## Metabolite levels across rice grain development in two indica and two japonica cultivars (LC-MS, positive mode)

Whole developing grains of four field-grown rice cultivars were sampled at 7, 10, 14, 28 and 42 days after flowering. The cultivars were the indica lines 9311 and Qingfengai and the japonica lines Nipponbare and Nongken 58. The early stages cover cell proliferation and the start of starch and protein filling, 28 days marks desiccation, and 42 days is the mature, dormant grain. Freeze-dried grain powder was extracted with aqueous methanol and analysed by reverse-phase liquid chromatography-mass spectrometry in positive mode.

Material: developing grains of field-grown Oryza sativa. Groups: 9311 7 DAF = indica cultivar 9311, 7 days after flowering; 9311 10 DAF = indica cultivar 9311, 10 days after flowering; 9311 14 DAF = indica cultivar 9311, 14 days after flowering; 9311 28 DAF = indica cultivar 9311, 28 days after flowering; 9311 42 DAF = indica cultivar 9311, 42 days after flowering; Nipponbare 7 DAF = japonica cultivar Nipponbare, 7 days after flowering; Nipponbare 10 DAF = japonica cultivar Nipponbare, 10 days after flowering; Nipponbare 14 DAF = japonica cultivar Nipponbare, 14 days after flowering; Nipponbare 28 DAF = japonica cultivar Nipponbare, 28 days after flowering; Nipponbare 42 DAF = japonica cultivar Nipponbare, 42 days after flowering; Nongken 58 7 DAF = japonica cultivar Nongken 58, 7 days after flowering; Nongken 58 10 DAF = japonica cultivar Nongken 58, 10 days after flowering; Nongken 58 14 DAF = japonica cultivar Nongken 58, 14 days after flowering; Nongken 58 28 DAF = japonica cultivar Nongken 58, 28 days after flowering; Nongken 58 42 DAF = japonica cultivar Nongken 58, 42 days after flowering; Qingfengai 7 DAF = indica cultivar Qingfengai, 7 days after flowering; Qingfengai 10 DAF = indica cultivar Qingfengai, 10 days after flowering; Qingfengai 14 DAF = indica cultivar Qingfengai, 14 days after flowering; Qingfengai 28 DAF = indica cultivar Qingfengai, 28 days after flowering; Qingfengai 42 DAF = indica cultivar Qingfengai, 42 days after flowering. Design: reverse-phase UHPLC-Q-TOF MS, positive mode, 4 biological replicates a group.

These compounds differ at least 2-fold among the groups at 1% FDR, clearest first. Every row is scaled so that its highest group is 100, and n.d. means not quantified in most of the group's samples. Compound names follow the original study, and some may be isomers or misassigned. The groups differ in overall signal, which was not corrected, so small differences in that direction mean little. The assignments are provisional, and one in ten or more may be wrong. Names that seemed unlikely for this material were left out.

| name | 9311 7 DAF | 9311 10 DAF | 9311 14 DAF | 9311 28 DAF | 9311 42 DAF | Nipponbare 7 DAF | Nipponbare 10 DAF | Nipponbare 14 DAF | Nipponbare 28 DAF | Nipponbare 42 DAF | Nongken 58 7 DAF | Nongken 58 10 DAF | Nongken 58 14 DAF | Nongken 58 28 DAF | Nongken 58 42 DAF | Qingfengai 7 DAF | Qingfengai 10 DAF | Qingfengai 14 DAF | Qingfengai 28 DAF | Qingfengai 42 DAF |
| --- | --- | --- | --- | --- | --- | --- | --- | --- | --- | --- | --- | --- | --- | --- | --- | --- | --- | --- | --- | --- |
| Spermidine | 47 | 3 | <1 | <1 | <1 | 20 | <1 | <1 | <1 | <1 | 100 | 22 | 4 | 1 | 1 | 8 | <1 | <1 | <1 | <1 |
| Argininosuccinic acid | 73 | 31 | 8 | <1 | <1 | 84 | 71 | 20 | <1 | <1 | 100 | 50 | 56 | <1 | <1 | 62 | 17 | 4 | <1 | <1 |
| GABA | 16 | 5 | 2 | <1 | 2 | 100 | 80 | 19 | 2 | 2 | 84 | 14 | 25 | 2 | 3 | 39 | 9 | 2 | <1 | <1 |
| Pipecolic acid | 20 | 4 | 1 | <1 | <1 | 35 | 9 | 2 | <1 | <1 | 100 | 53 | 19 | <1 | <1 | 5 | 1 | <1 | <1 | <1 |
| Glu-Leu | 100 | 38 | 7 | <1 | <1 | 36 | 35 | 27 | 2 | 2 | 95 | 62 | 42 | <1 | 2 | 49 | 12 | 3 | 1 | <1 |
| Pheophorbide A | 20 | 19 | 1 | 1 | 1 | 81 | 54 | 12 | 1 | 1 | 100 | 80 | 37 | 1 | 1 | 17 | 3 | 1 | 1 | 1 |
| 2-Aminoadipic acid | 41 | 76 | 46 | 2 | 1 | 75 | 75 | 88 | 3 | 2 | 62 | 100 | 64 | 2 | 2 | 67 | 48 | 27 | 3 | 3 |
| Phytocassane C | 41 | 21 | 11 | 26 | 23 | 9 | 5 | 5 | 4 | 13 | 32 | 39 | 22 | 7 | 6 | 5 | 2 | 2 | 100 | 30 |
| Serine | 81 | 34 | 6 | 2 | 2 | 92 | 58 | 37 | 5 | 4 | 100 | 58 | 22 | 2 | 3 | 47 | 15 | 6 | 4 | 4 |
| 5'-Methylthioadenosine | 96 | 52 | 47 | 4 | 3 | 63 | 76 | 85 | 13 | 4 | 41 | 58 | 62 | 8 | 5 | 100 | 42 | 20 | 4 | 2 |
| Methionine | 73 | 29 | 8 | 2 | 4 | 79 | 69 | 40 | 5 | 8 | 100 | 52 | 47 | 4 | 4 | 57 | 18 | 10 | 7 | 6 |
| Isoleucine | 92 | 46 | 17 | 3 | 4 | 95 | 75 | 63 | 3 | 3 | 100 | 64 | 57 | 2 | 4 | 72 | 26 | 17 | 7 | 4 |
| Leucine | 87 | 49 | 18 | 3 | 5 | 94 | 81 | 55 | 4 | 4 | 100 | 66 | 63 | 3 | 6 | 74 | 31 | 15 | 6 | 4 |
| Nicotinic acid | 100 | 82 | 25 | 5 | 5 | 78 | 69 | 41 | 11 | 9 | 67 | 58 | 37 | 9 | 7 | 78 | 35 | 13 | 4 | 3 |
| Guanosine | 100 | 42 | 31 | 3 | 5 | 58 | 51 | 38 | 7 | 5 | 73 | 21 | 38 | 5 | 6 | 100 | 40 | 16 | 6 | 4 |
| Proline | 73 | 43 | 11 | 4 | 9 | 77 | 58 | 29 | 9 | 14 | 100 | 64 | 48 | 4 | 12 | 56 | 20 | 8 | 18 | 17 |
| Adenosine | 99 | 78 | 56 | 5 | 4 | 70 | 66 | 54 | 12 | 8 | 73 | 54 | 62 | 10 | 8 | 100 | 63 | 29 | 8 | 7 |
| MG 18:2 | 31 | 88 | 46 | 14 | 13 | 58 | 49 | 30 | 11 | 10 | 31 | 100 | 65 | 9 | 8 | 31 | 25 | 12 | 7 | 6 |
| Cytosine | 100 | 52 | 37 | 8 | 12 | 20 | 14 | 20 | 7 | 10 | 22 | 12 | 14 | 7 | 10 | 75 | 38 | 19 | 14 | 13 |
| Tricin 7-glucoside | 7 | 8 | 7 | 7 | 7 | 25 | 92 | 88 | 68 | 61 | 7 | 38 | 73 | 59 | 100 | 7 | 25 | 35 | 43 | 41 |
| LPC 14:0 | 14 | 37 | 63 | 62 | 58 | 16 | 50 | 78 | 100 | 87 | 8 | 9 | 22 | 63 | 63 | 34 | 67 | 68 | 65 | 50 |
| Cystine | 100 | 61 | 13 | 9 | 6 | 32 | 41 | 35 | 15 | 7 | 57 | 67 | 71 | 12 | 11 | 49 | 30 | 34 | 12 | 6 |
| Valine | 99 | 52 | 17 | 14 | 10 | 97 | 73 | 53 | 15 | 12 | 100 | 71 | 56 | 13 | 19 | 86 | 33 | 21 | 11 | 10 |
| Riboflavin | 49 | 36 | 17 | 11 | 10 | 80 | 42 | 30 | 12 | 9 | 100 | 79 | 41 | 11 | 12 | 50 | 30 | 23 | 20 | 17 |
| Glutamic acid | 91 | 83 | 49 | 14 | 18 | 38 | 25 | 48 | 30 | 23 | 54 | 100 | 51 | 25 | 29 | 76 | 61 | 42 | 23 | 14 |
| Glycerophosphocholine | 52 | 42 | 77 | 61 | 81 | 46 | 39 | 53 | 61 | 100 | 33 | 20 | 39 | 31 | 58 | 55 | 55 | 41 | 83 | 76 |
| Nicotinamide | 94 | 72 | 27 | 4 | 6 | 11 | 10 | 12 | 6 | 5 | 9 | 24 | 9 | 6 | 6 | 100 | 37 | 23 | 7 | 6 |
| Isoorientin 7-O-glucoside | 39 | 32 | 52 | 41 | 50 | 56 | 80 | 71 | 74 | 65 | 27 | 55 | 65 | 72 | 76 | 49 | 64 | 85 | 100 | 75 |

Free amino acids such as serine, methionine, leucine, isoleucine and valine are highest at 7 to 10 days and fall steeply by 28 to 42 days in all four cultivars, and so do nucleosides such as adenosine and guanosine. Tricin 7-glucoside behaves differently: it rises after 7 days and stays high in Nipponbare, Nongken 58 and Qingfengai but stays low in 9311. Spermidine and pipecolic acid peak sharply in Nongken 58 at 7 days.